**Free volatile compounds in young berries of irrigated Tocai Friulano grapevines**

Whole berries were sampled 27 days after flowering from field-grown, drip-irrigated Tocai Friulano grapevines, a white wine cultivar, before the onset of ripening. Free volatiles were trapped from the headspace of the ground, frozen berries on a solid-phase microextraction fibre and identified by gas chromatography–mass spectrometry. The profile includes C6 'green' aldehydes and alcohols formed when membrane fatty acids are cleaved by the lipoxygenase pathway as tissue is disrupted, along with terpenoids and carotenoid breakdown products such as ionones.

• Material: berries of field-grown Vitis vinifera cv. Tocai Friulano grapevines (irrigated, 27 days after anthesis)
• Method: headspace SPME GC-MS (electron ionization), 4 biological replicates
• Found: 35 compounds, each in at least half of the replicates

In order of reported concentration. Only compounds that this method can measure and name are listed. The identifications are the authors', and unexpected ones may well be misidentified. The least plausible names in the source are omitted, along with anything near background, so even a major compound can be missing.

1. Hexanal
2. 2-Hexenal
3. 2,4-Hexadienal
4. 3-Hexen-1-ol
5. alpha-Humulene
6. beta-Ionone
7. 2-Heptenal
8. Caproic acid
9. Hotrienol
10. beta-Caryophyllene
11. 2-Octenal
12. Hexanol
13. beta-Cyclocitral
14. Nonanal
15. Geraniol
16. Citronellol
17. Benzaldehyde
18. Linalool
19. 2-Nonenal
20. Geranylacetone
21. Damascenone
22. Octanol
23. (E,E)-2,4-Heptadienal
24. 1-Octen-3-one
25. 1-Octen-3-ol
26. 3-Hexenyl acetate
27. Nonanol
28. beta-Ionone epoxide
29. 6-Methyl-5-hepten-2-one
30. 2-Hexen-1-ol
31. Heptanal
32. Linalool oxide
33. Nerol
34. alpha-Terpineol
35. Heptanol

Hexanal dominates, followed by hexenal, hexadienal and hexenol, which together make up the typical grassy C6 signature of unripe grape tissue. Smaller amounts of sesquiterpenes (alpha-humulene, beta-caryophyllene), carotenoid-derived norisoprenoids (beta-ionone, beta-cyclocitral, damascenone) and monoterpenols such as geraniol and linalool are also present. All amounts are expressed as equivalents of a single deuterated internal standard, so differences between compounds partly reflect how each one responds in the detector.